**Effect of light intensity on methionine-cycle metabolites in vitamin B12-replete Fistulifera (Navicula) pelliculosa**

Cultures of the diatom Fistulifera pelliculosa (formerly Navicula pelliculosa, CCMP 543) were supplied with cobalamin and grown in exponential phase under either saturating or low light. Cells were filtered and extracted, then analysed by reverse-phase LC-MS in positive mode. S-adenosylhomocysteine is the by-product of methyl transfer from S-adenosylmethionine.

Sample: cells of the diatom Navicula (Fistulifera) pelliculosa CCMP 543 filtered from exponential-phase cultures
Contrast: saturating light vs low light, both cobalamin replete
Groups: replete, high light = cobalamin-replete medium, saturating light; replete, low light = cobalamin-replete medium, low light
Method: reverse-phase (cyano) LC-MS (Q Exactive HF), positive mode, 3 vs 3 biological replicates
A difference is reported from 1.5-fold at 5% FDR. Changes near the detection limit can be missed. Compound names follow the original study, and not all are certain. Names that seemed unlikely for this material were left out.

Of 5 compounds compared, 1 was higher and none lower in “replete, high light” than in “replete, low light”.

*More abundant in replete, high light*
metabolite	factor
S-Adenosylhomocysteine	1.7×

S-adenosylhomocysteine is higher in cells grown under saturating light than in those grown under low light.